Title: Pro-Ala

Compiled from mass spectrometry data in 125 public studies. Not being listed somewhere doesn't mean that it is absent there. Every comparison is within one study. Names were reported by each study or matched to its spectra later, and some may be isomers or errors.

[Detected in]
- feces (Mus musculus)	20 studies
- feces (Homo sapiens)	8 studies
- cecal contents (Mus musculus)	5 studies
- liver (Mus musculus)	5 studies
- saliva (Homo sapiens)	3 studies
- colon contents (Mus musculus)	3 studies
- cultured cells (Escherichia coli)	2 studies
- intestinal contents (Larimichthys crocea)	2 studies
- blood serum (Mus musculus)	2 studies
- gastrocnemius muscle (Mus musculus)	2 studies
- blood serum (Rattus norvegicus)	2 studies
- salivary gland (Aedes aegypti)	1 study
- cultured cells (Alexandrium pacificum)	1 study
- leaf (Amaranthus caudatus)	1 study
- leaf (Amaranthus cruentus)	1 study
- leaf (Amaranthus hypochondriacus)	1 study
- feces (Andrias davidianus)	1 study
- leaf (Avena sativa)	1 study
- coelomic fluid (Azumapecten farreri)	1 study
- whole larva (Bombyx mori)	1 study
- jejunal contents (Bos taurus)	1 study
- seed (Chenopodium album)	1 study
- seed (Chenopodium formosanum)	1 study
- seed (Chenopodium quinoa)	1 study
- sperm (Crassostrea gigas)	1 study
- oocytes (Crassostrea gigas)	1 study
- hindgut (Cyprinus carpio)	1 study
- hindgut (Cyprinus carpio with Aeromonas hydrophila)	1 study
- intestinal contents (Cyprinus carpio)	1 study
- larva (Danio rerio)	1 study
- head (Drosophila melanogaster)	1 study
- brain (Eleutheronema tetradactylum)	1 study
- liver (Eleutheronema tetradactylum)	1 study
- lung (Gallus gallus)	1 study
- lung (Gallus gallus with Avian orthoavulavirus 1)	1 study
- cecal contents (Gallus gallus)	1 study
- cecum (Gallus gallus)	1 study
- jejunal contents (Gallus gallus)	1 study
- liver (Gallus gallus)	1 study
- colorectal tumor (Homo sapiens)	1 study
- vagina (Homo sapiens)	1 study
- Huh7 cells (Homo sapiens)	1 study
- colostrum (Homo sapiens)	1 study
- HEK293 cells (Homo sapiens)	1 study
- diabetic foot ulcer (Homo sapiens with Staphylococcus aureus)	1 study
- A549 cells (Homo sapiens)	1 study
- A549 cells (Homo sapiens with Alphainfluenzavirus influenzae)	1 study
- semen (Homo sapiens)	1 study
- colorectum (Homo sapiens)	1 study
- cultured cells (Komagataella phaffii)	1 study
- intestinal contents (Micropterus salmoides)	1 study
- sperm (Mus musculus)	1 study
- feces (Mus musculus with Rhizopus microsporus)	1 study
- tumor-associated macrophages (Mus musculus)	1 study
- blood plasma (Mus musculus)	1 study
- 4T1 tumor (Mus musculus)	1 study
- MSIE cells (Mus musculus)	1 study
- feces (Mus musculus with Saccharomyces boulardii)	1 study
- intestine (Mus musculus)	1 study
- left ventricle (Mus musculus)	1 study
- colon (Mus musculus)	1 study
- heart (Mus musculus)	1 study
- intestinal contents (Mus musculus)	1 study
- intestinal contents (Mus musculus with Escherichia coli)	1 study
- stomach (Mus musculus)	1 study
- kidney (Mus musculus)	1 study
- NIH-3T3 cells (Mus musculus)	1 study
- bone marrow-derived macrophages (Mus musculus)	1 study
- brain (Mus musculus)	1 study
- longissimus dorsi muscle (Oryctolagus cuniculus)	1 study
- rumen fluid (Ovis aries)	1 study
- rumen contents (Ovis aries)	1 study
- longissimus dorsi muscle (Ovis aries)	1 study
- gill (Penaeus vannamei)	1 study
- mycelium (Penicillium italicum)	1 study
- cultured cells (Proteus mirabilis)	1 study
- liver (Rattus norvegicus)	1 study
- feces (Rattus norvegicus)	1 study
- cecal contents (Rattus norvegicus)	1 study
- cultured cells (Salmonella enterica)	1 study
- intestine (Seriola dumerili)	1 study
- cultured cells (Staphylococcus aureus)	1 study
- cultured cells (Streptomyces ambofaciens)	1 study
- cultured cells (Streptomyces clavuligerus)	1 study
- oocytes (Sus scrofa)	1 study
- placenta (Sus scrofa)	1 study
- pasture forage (microbial community)	1 study

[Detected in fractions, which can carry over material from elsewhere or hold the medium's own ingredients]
- cultured cells, culture medium (Saccharomyces cerevisiae)	2 studies
- cultured cells, culture medium (Akkermansia muciniphila)	1 study
- cell suspension culture, soluble fraction (Arabidopsis thaliana)	1 study
- cultured cells, culture medium (Enterococcus faecium)	1 study
- gastric cancer organoids, culture medium (Homo sapiens)	1 study
- cultured cells, culture medium (Lacticaseibacillus rhamnosus)	1 study
- cultured cells, culture medium (Limosilactobacillus fermentum)	1 study
- cultured cells, culture medium (Myxococcus xanthus)	1 study
- cultured cells, culture medium (Rhizopus microsporus)	1 study
- cultured cells, culture medium (Saccharomyces cerevisiae with Weissella confusa)	1 study
- cultured cells, extracellular vesicles (Shewanella oneidensis)	1 study
- cultured cells, culture medium (Streptomyces sp. HU2014)	1 study
- cultured cells, culture medium (Weissella confusa)	1 study

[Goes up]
- intestinal Muc2 knockout vs wild type, both with cerulein-induced acute pancreatitis [cecal contents of mice]: 1.6-fold (n=5)
- citZ deletion vs none, both in citB transposon mutant [Staphylococcus aureus Newman cells grown 12 h in TSB]: 2.1-fold (n=6)
- high-fat diet vs control diet [feces of mice]: 3.6-fold (n=3)
- cultivar Hopi Red Dye vs Golden Giant [leaves of 2-month-old greenhouse-grown Amaranthus cruentus plants]: 1.5-fold (n=3)

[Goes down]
- influenza A H1N1 (WSN) infection vs mock [human A549 lung adenocarcinoma cells]: 1.5-fold (n=6)
- postnatal day 56 vs postnatal day 21, vehicle-treated [liver of C57BL/6 mice]: 2-fold (n=6)
- men aged 45-54 vs men aged 26-30 [human semen]: 1.9-fold (n=30)